Title: Lipids in colonic contents of uninfected female C57BL/6J mice

Colonic contents were collected from female C57BL/6J mice ten days after they were gavaged with buffer alone. They served as uninfected controls in an oral Toxoplasma gondii infection experiment. Colonic contents are a mixture of undigested diet, bile-derived lipids, gut microbes and shed host cells, and lipids were profiled by untargeted reversed-phase LC-MS.

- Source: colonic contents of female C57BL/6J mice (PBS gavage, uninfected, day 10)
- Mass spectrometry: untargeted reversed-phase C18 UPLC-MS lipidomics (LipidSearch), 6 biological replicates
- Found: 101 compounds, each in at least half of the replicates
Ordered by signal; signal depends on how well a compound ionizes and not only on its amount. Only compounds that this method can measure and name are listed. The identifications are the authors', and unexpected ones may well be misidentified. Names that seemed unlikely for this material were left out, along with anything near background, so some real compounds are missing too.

1. LPC 16:0
2. LPC 18:0
3. LPE 18:0
4. PC 36:4
5. PC 38:4
6. PC 16:0_18:2
7. PC 18:0_18:2
8. PE 18:0_20:4
9. PC 32:0
10. PE 36:2
11. TG 18:2_18:2_18:2
12. TG 16:0_18:2_18:2
13. PC 36:1
14. TG 18:1_18:2_18:2
15. TG 16:0_18:1_18:2
16. SM 34:1;O2
17. TG 18:1_18:1_18:2
18. LPE 16:0
19. DG 18:2_18:2
20. LPC 20:4
21. LPC 18:2
22. PE 36:1
23. TG 16:0_16:0_18:2
24. TG 16:0_18:1_18:1
25. Cer 18:1;O2/16:0
26. PE 34:2
27. DG 18:1_18:2
28. SPB 18:1;O2
29. PC 38:6
30. LPC 22:6
31. TG 18:0_18:1_18:2
32. CAR 16:0
33. CAR 18:2
34. PC 36:3
35. LPC 18:1
36. LPC 16:1
37. CAR 18:1
38. PE 34:1
39. LPC 17:0
40. Cer 42:0;O2
41. DG 16:0_18:2
42. TG 16:0_18:2_18:3
43. PE 18:0_22:6
44. PC 32:1
45. PC 38:5
46. Coenzyme Q9
47. PC 16:0_18:0
48. PE 38:3
49. SM 42:1;O2
50. LPC O-16:0
51. CAR 14:0
52. PE 36:3
53. PC 40:6
54. Cer 40:0;O2
55. LPC 15:0
56. TG 16:0_16:0_18:1
57. Cer 18:1;O2/24:0
58. SPB 18:0;O2
59. DG 18:0_18:2
60. SM 34:0;O2
61. PE 16:0_20:4
62. PE 36:4
63. PE P-18:0_20:4
64. LPC 14:0
65. Cer 18:1;O2/18:0
66. Cer 18:1;O2/22:0
67. SM 36:1;O2
68. SM 42:2;O2
69. PC 38:2
70. Cer 18:1;O2/24:1
71. LPE 18:2
72. LPE 20:4
73. SM 38:1;O2
74. CAR 18:0
75. PI 18:0_20:4
76. LPE 22:6
77. LPC O-18:0
78. PE 38:6
79. PE P-16:0_20:4
80. PC 36:5
81. Cer 18:1;O2/20:0
82. DG 18:0_20:4
83. PE P-18:0_18:2
84. DG 16:0_18:1
85. PC 36:0
86. PE P-16:0_22:6
87. LPG 16:0
88. PE P-16:0_18:1
89. PE P-18:0_18:1
90. LPE 18:1
91. PE 34:0
92. PI 36:2
93. PE 32:0
94. LPC 20:3
95. HexCer 18:1;O2/22:0
96. LPI 18:0
97. DG 18:0_18:1
98. SM 40:0;O2
99. PI 38:3
100. HexCer 18:1;O2/16:0
101. PC 34:3

Lysophosphatidylcholines LPC 16:0 and LPC 18:0 lead the list. Triacylglycerols and diacylglycerols carrying linoleic acid (18:2) are prominent, which fits residues of plant-oil-containing chow. PC 16:0_18:2, a typical biliary phosphatidylcholine, also ranks high.